Polar metabolites detected in shoots of control Lotus burttii plants

Lotus burttii is a wild diploid Lotus species closely related to the model legume Lotus japonicus. Plants of accession B303 were grown in soil for 32 days, irrigated with nutrient solution without added salt, and were not nodulated. Whole shoots (leaves, petioles and stems) were harvested in the middle of the light period, and their polar extracts were derivatized and profiled by gas chromatography–mass spectrometry.

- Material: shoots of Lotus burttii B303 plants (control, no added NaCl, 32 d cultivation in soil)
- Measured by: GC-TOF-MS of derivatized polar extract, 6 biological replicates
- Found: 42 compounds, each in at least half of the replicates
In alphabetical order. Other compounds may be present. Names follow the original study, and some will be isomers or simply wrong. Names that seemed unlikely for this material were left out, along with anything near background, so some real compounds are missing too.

- 2-Isopropylmalic acid
- 3-Hydroxy-3-methylglutaric acid
- 4-Hydroxybenzoic acid
- 4-Hydroxycinnamic acid
- 4-O-Methyl-myo-inositol
- Alanine
- Asparagine
- Aspartic acid
- beta-Alanine
- cis-Aconitic acid
- Citramalic acid
- Citric acid
- Dehydroascorbic acid
- Erythritol
- Erythronic acid
- Ferulic acid
- Fructose
- Fumaric acid
- GABA
- Galactaric acid
- Galactinol
- Galactonic acid
- Glucaric acid
- Glucose
- Glutamic acid
- Glyceric acid
- Glycerophosphoglycerol
- Lysine
- Maltose
- Methyl glucoside
- myo-Inositol
- Phosphate
- Pinitol
- Putrescine
- Quinic acid
- Raffinose
- Serine
- Sucrose
- Threonic acid
- Threonic acid 1,4-lactone
- Threonine
- Tyramine

The list includes the cyclitols pinitol and 4-O-methyl-myo-inositol (ononitol), which are typical of legumes, together with galactinol and raffinose from the raffinose-family oligosaccharide pathway. Amino acids, tricarboxylic acid cycle intermediates and the ascorbate breakdown products threonic and erythronic acid are also present. This is an untargeted detection list and is not ranked by abundance.